Polar metabolites and lipids in colon of rats fed a normal diet (HILIC, positive ion mode)

Colon tissue from rats on a standard chow diet was analysed as the reference group in a study of a high-fat diet and the probiotic candidate Pediococcus acidilactici YH-15. Extracts were run by hydrophilic interaction LC-MS in positive ion mode. Whole colon may include luminal contents, so bacterial and dietary products can appear.

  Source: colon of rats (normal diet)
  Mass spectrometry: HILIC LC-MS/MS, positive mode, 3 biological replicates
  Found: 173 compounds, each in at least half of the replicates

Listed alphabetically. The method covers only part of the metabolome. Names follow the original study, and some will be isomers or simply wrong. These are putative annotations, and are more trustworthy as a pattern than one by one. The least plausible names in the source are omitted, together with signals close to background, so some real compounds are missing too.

  1-Methylhistidine
  1-Methylinosine
  1-Methylnicotinamide
  2'-O-Methylcytidine
  2-Piperidone
  3-Methylcytidine
  3-Methylglutarylcarnitine
  4-Guanidinobutanoic acid
  5'-Methylthioadenosine
  Adenosine
  ADMA
  Ala-Gln
  Ala-Lys
  Ala-Pro
  Ala-Thr
  Ala-Val
  AMP
  Anserine
  Arg-Ala
  Arg-Arg
  Arg-Gln
  Arg-Leu
  Arg-Lys
  Arg-Met
  Arg-Phe
  Arg-Thr
  Arg-Tyr
  Asn-Arg
  Asn-Glu
  Asp-Arg
  Asp-Gly
  Asp-His
  Aspartic acid
  CAR 12:0
  CAR 14:0
  CAR 14:1
  CAR 16:0
  CAR 16:1
  CAR 18:0
  CAR 18:1
  CAR 18:2
  CAR 2:0
  CAR 3:0
  CAR 4:0
  CAR 4:0;OH
  CAR 5:0
  CAR 6:0
  CAR 8:0
  Carnitine
  CDP-choline
  Cer 18:1;O2/16:0
  Choline
  Cystine
  dAMP
  Deoxyadenosine
  Dihydrothymine
  Dihydrouracil
  Ergothioneine
  gamma-Glu-Ala
  gamma-Glu-Leu
  Gln-Gln
  Glu-Glu
  Glutathione
  Glycerol 2-phosphate
  Glycerophosphocholine
  Glycerophosphoethanolamine
  Guanidoacetic acid
  Guanine
  Guanosine
  Imidazoleacetic acid
  Inosine
  Kynurenine
  Leucine
  LPC 14:0
  LPC 15:0
  LPC 16:0
  LPC 16:1
  LPC 17:0
  LPC 18:1
  LPC 18:2
  LPC 20:2
  LPC 20:3
  LPC 20:4
  LPC 22:6
  LPC O-16:0
  LPC O-18:0
  LPC P-16:0
  LPE 16:1
  LPE P-16:0
  LPI 18:0
  LPI 18:2
  LPI 20:4
  LPS 18:1
  Lysine
  N-Acetylarginine
  N-Acetylcadaverine
  N-Acetylhistamine
  N-Acetylputrescine
  N1,N8-Diacetylspermidine
  N1-Methyl-2-pyridone-5-carboxamide
  N2,N2-Dimethylguanosine
  N6,N6,N6-Trimethyllysine
  N6-Methyladenosine
  Nicotinic acid
  Ornithine
  PC 14:0_16:0
  PC 16:0_20:5
  PC 38:6
  PC 40:6
  PC O-16:0/18:1
  PC O-16:0/20:4
  PC O-18:1_20:4
  PC P-16:0_18:1
  PE 16:0_22:6
  PE 18:2_18:2
  PE 34:2
  PE O-18:1_20:4
  PE P-36:4
  Phenylalanine
  Phosphoethanolamine
  Pro-Arg
  Pro-Asp
  Pro-Glu
  Pro-His
  Pro-Hyp
  Pro-Leu
  Pro-Lys
  Pro-Met
  Pro-Phe
  Pro-Pro
  Pro-Trp
  Pro-Val
  Pyridoxal
  Riboflavin
  S-Adenosylhomocysteine
  S-Adenosylmethionine
  Ser-Arg
  Ser-Leu
  Serotonin
  SM 18:1;O2/18:0
  SM 18:1;O2/20:0
  SM 34:1;O2
  SPB 18:0;O2
  Sphingosine
  Stachydrine
  Stercobilin
  Taurocholic acid
  Thiamine
  Thiamine monophosphate
  Thr-Glu
  Thr-Phe
  Threonine
  Trigonelline
  Trimethylamine N-oxide
  Trp-Met
  Trp-Thr
  Trp-Val
  Tyr-Gln
  Tyr-Gly
  Tyr-Phe
  Tyr-Pro
  Tyramine
  Tyrosine
  Uridine
  Urobilin
  Urocanic acid
  Val-Ala
  Val-Arg
  Val-Asp
  Val-Glu
  Val-Gly
  Val-Phe
  Val-Tyr

Stercobilin and urobilin are bacterial breakdown products of bilirubin, and stachydrine and, at least in part, trigonelline likely come from plant material in the chow. Their presence indicates that gut contents contribute to the sample. The bacterial amine product N-acetylcadaverine also points to activity in the gut lumen, while N-acetylputrescine and the many short dipeptides may come from either the lumen or the tissue itself.